# Docosapentaenoic acid

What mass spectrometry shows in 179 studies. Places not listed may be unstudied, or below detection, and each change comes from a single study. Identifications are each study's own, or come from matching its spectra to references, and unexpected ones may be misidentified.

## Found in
• feces (Mus musculus): 21 studies
• blood serum (Homo sapiens): 13 studies
• feces (Homo sapiens): 13 studies
• blood serum (Mus musculus): 12 studies
• blood plasma (Homo sapiens): 10 studies
• liver (Mus musculus): 10 studies
• cecal contents (Mus musculus): 6 studies
• cecal contents (Gallus gallus): 5 studies
• colon contents (Mus musculus): 5 studies
• blood serum (Rattus norvegicus): 5 studies
• blood plasma (Mus musculus): 3 studies
• blood plasma (Bos taurus): 2 studies
• blood serum (Bos taurus): 2 studies
• testis (Mus musculus): 2 studies
• intestinal contents (Mus musculus): 2 studies
• colon (Mus musculus): 2 studies
• heart (Mus musculus): 2 studies
• kidney (Mus musculus): 2 studies
• liver (Oncorhynchus mykiss): 2 studies
• liver (Rattus norvegicus): 2 studies
• blood plasma (Sus scrofa): 2 studies
• skin (Ahaetulla prasina): 1 study
• jejunal mucosa (Anas platyrhynchos): 1 study
• skin (Anas platyrhynchos): 1 study
• feces (Andrias davidianus): 1 study
• larva (Anisakis simplex): 1 study
• liver (Bos grunniens): 1 study
• feces (Bos taurus): 1 study
• ovary (Canis lupus familiaris): 1 study
• rectal contents (Capra hircus): 1 study
• blood serum (Capra hircus): 1 study
• ovary (Capra hircus): 1 study
• uterus (Capra hircus): 1 study
• intestine (Ctenopharyngodon idella): 1 study
• intestinal contents (Cyprinus carpio): 1 study
• hepatopancreas (Eriocheir sinensis): 1 study
• blood serum (Felis catus): 1 study
• ileal contents (Gallus gallus): 1 study
• blood plasma (Gallus gallus): 1 study
• blood plasma (Gallus gallus with Mycoplasma synoviae): 1 study
• blood serum (Gallus gallus): 1 study
• jejunal contents (Gallus gallus): 1 study
• subcutaneous adipose tissue (Gallus gallus domesticus): 1 study
• aortic valve (Homo sapiens): 1 study
• H1792 cells (Homo sapiens): 1 study
• cerebrospinal fluid (Homo sapiens): 1 study
• breast milk (Homo sapiens): 1 study
• skin fibroblasts (Homo sapiens): 1 study
• kidney (Homo sapiens): 1 study
• biliary organoids (Homo sapiens): 1 study
• AGS cells (Homo sapiens with Helicobacter pylori): 1 study
• AGS cells (Homo sapiens with Helicobacter pylori with Latilactobacillus sakei): 1 study
• AGS cells (Homo sapiens): 1 study
• corneal epithelial cells (Homo sapiens): 1 study
• corneal epithelial cells (Homo sapiens with Panax notoginseng): 1 study
• breast (Homo sapiens): 1 study
• uterine fluid (Homo sapiens): 1 study
• Jurkat cells (Homo sapiens): 1 study
• MOLT-16 cells (Homo sapiens): 1 study
• feces (Manis javanica with Manis pentadactyla): 1 study
• intestinal contents (Micropterus salmoides): 1 study
• glioblastoma (Mus musculus): 1 study
• bone marrow-derived dendritic cells (Mus musculus): 1 study
• chondrocytes (Mus musculus): 1 study
• ileal contents (Mus musculus): 1 study
• feces (Mus musculus with Chlamydia muridarum): 1 study
• femur (Mus musculus): 1 study
• heart left ventricle (Mus musculus): 1 study
• group 2 innate lymphoid cells (Mus musculus): 1 study
• hepatocellular carcinoma (Mus musculus): 1 study
• feces (Mus musculus with Rhizopus microsporus): 1 study
• mammary tumor (Mus musculus): 1 study
• frontal lobe (Mus musculus): 1 study
• feces (Mus musculus with Limosilactobacillus fermentum): 1 study
• skeletal muscle (Mus musculus): 1 study
• feces (Mus musculus with Saccharomyces boulardii): 1 study
• gastrocnemius muscle (Mus musculus): 1 study
• subcutaneous adipose tissue (Mus musculus): 1 study
• gut contents (Mus musculus): 1 study
• uterus (Mus musculus): 1 study
• cerebral cortex (Mus musculus): 1 study
• macrophages (Mus musculus): 1 study
• articular cartilage (Mus musculus): 1 study
• bone marrow stromal cells (Mus musculus): 1 study
• bone marrow monocytes (Mus musculus): 1 study
• abdominal aorta (Oryctolagus cuniculus): 1 study
• feces (Panthera tigris altaica): 1 study
• lung (Rattus norvegicus): 1 study
• myocardium (Rattus norvegicus): 1 study
• trigeminal nucleus caudalis (Rattus norvegicus): 1 study
• cecal contents (Rattus norvegicus): 1 study
• liver (Silurus meridionalis): 1 study
• embryo (Strongylocentrotus purpuratus): 1 study
• feces (Sus scrofa): 1 study
• abdominal subcutaneous adipose tissue (Sus scrofa): 1 study
• perivascular adipose tissue (Sus scrofa): 1 study
• bone marrow adipose tissue (Sus scrofa): 1 study
• mesenteric adipose tissue (Sus scrofa): 1 study
• epicardial adipose tissue (Sus scrofa): 1 study
• omental adipose tissue (Sus scrofa): 1 study
• subcutaneous adipose tissue (Sus scrofa): 1 study
• intermuscular adipose tissue (Sus scrofa): 1 study
• mammary adipose tissue (Sus scrofa): 1 study
• pericardial adipose tissue (Sus scrofa): 1 study
• perirenal adipose tissue (Sus scrofa): 1 study
• retroperitoneal adipose tissue (Sus scrofa): 1 study
• spleen-associated adipose tissue (Sus scrofa): 1 study
• blood serum (Sus scrofa): 1 study
• jejunal contents (Sus scrofa): 1 study

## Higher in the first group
• critical vs asymptomatic COVID-19, in serum of adult COVID-19 patients without major comorbidities: 2.4× (n=5)
• fatal vs asymptomatic COVID-19, in serum of adult COVID-19 patients without major comorbidities: 1.8× (n=16)
• tumour vs adjacent normal tissue, patients over 65, in breast tissue from women with hormone receptor-positive invasive breast cancer: 2× (n=9)
• 1% mucin in drinking water (1 month) vs normal water, in feces of male C57BL/6N mice: 2.2× (n=5)
• inflammatory bowel disease vs healthy controls, in human feces: 7.6× (n=43)
• ccRCC tumour vs adjacent normal kidney, in surgically resected human kidney tissue from clear cell renal cell carcinoma patients: 1.9× (n=11)
• roxadustat vs vehicle after ischemia-reperfusion injury (day 21), in kidney of adult male C57BL/6 mice: 4.8× (n=4)
• unilateral ureteral obstruction (14 days) vs sham, Insig1 flox/flox controls, in left kidneys of male C57BL/6J mice: 7.7× (n=5)
• unilateral ureteral obstruction (14 days) vs sham, proximal tubule Insig1 knockout, in left kidneys of male C57BL/6J mice: 8× (n=5)
• modified 30% cellulose fiber diet vs regular diet, in liver of young male C57BL/6J mice: 2× (n=5)
• intermittent fasting vs control, in liver tissue of mice with MAFLD-associated hepatocellular carcinoma: 1.9× (n=5)
• beinaglutide vs vehicle (7 weeks), both on a high-fat diet, in abdominal subcutaneous adipose tissue of C57BL/6J mice: 4.5× (n=6)